== TG 17:0_34:1 ==

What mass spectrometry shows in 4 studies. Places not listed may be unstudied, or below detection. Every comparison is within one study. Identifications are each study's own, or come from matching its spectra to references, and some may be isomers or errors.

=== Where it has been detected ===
- blood serum (Homo sapiens) — 1 study
- blood plasma (Homo sapiens) — 1 study
- breast cancer cell lines (Homo sapiens) — 1 study
- EO771 cells (Mus musculus) — 1 study

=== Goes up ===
- EDTA blood plasma of adults | 6 months after COVID-19 hospitalization vs healthy controls | 1.5× (n=28)